Staphylococcus aureus RN4220 carrying the micrococcin P1 plasmid versus plasmid-free cells: targeted metabolites

Micrococcin P1 is a ribosomally made, heavily modified thiopeptide bacteriocin. Its biosynthesis genes sit on the plasmid pD4-19 from a natural S. aureus producer. That plasmid was introduced into the laboratory strain RN4220, and the first transformant, which makes the compound but grows poorly, was compared with the plasmid-free parent after five hours of growth. Amino acids, urea-cycle intermediates and central carbon metabolites were quantified by targeted LC-MS/MS.

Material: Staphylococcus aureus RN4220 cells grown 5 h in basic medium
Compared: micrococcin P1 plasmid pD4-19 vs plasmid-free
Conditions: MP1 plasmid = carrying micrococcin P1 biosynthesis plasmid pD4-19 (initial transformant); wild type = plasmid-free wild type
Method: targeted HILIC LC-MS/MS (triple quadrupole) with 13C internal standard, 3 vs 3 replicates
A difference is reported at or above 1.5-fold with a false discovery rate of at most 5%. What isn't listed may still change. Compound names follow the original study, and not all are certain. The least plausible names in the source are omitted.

Of 24 compounds compared, 14 were higher and none lower in “MP1 plasmid” than in “wild type”.

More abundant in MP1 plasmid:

| metabolite | fold change | replicates agreeing |
| --- | --- | --- |
| Succinic acid | 4.4× | 3/3 |
| Proline | 4.2× | 3/3 |
| Argininosuccinic acid | 3.4× | 3/3 |
| Glutamic acid | 3× | 3/3 |
| Alanine | 2.7× | 3/3 |
| Tryptophan | 2.3× | 3/3 |
| Tyrosine | 2.3× | 3/3 |
| Glutamine | 2.3× | 3/3 |
| Aspartic acid | 2.2× | 3/3 |
| Ornithine | 2.2× | 3/3 |
| Asparagine | 2.1× | 3/3 |
| Histidine | 2× | 3/3 |
| Threonine | 1.9× | 3/3 |
| Glycine | 1.7× | 3/3 |

The glutamate family rises together with the urea-cycle intermediate argininosuccinate and the TCA-cycle intermediate succinate: glutamate, glutamine, proline and ornithine all increase. The transformant is a single isolated clone, so changes specific to that clone cannot be fully separated from the effect of the plasmid.